## Glucoalyssin

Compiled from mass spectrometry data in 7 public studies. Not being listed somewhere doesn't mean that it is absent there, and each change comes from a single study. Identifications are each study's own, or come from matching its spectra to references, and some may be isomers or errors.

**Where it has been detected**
- leaf (Arabidopsis thaliana)  2 studies
- root (Arabidopsis thaliana)  1 study
- leaf (Arabidopsis thaliana with Botrytis cinerea)  1 study
- whole plant (Arabidopsis thaliana)  1 study
- leaf (Arabidopsis thaliana with Pseudomonas syringae)  1 study
- seedling (Arabidopsis thaliana)  1 study
- flower (Arabidopsis thaliana)  1 study
- root (Brassica rapa)  1 study

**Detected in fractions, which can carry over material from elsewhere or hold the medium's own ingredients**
- root exudates (Brassica rapa)  1 study

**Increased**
- leaves of 5-6-week-old Arabidopsis thaliana plants | ino80 mutant vs wild type, 0 h after inoculation | 1.5x (n=6)

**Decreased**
- rosette leaves of four-week-old Arabidopsis thaliana plants | P. syringae infection 12 h vs 0 h, Col-0 | 2.1x (n=6)
- roots of soil-grown Arabidopsis thaliana plants | rsl2 rsl4 double mutant vs wild type Col-0 | 3x (n=3)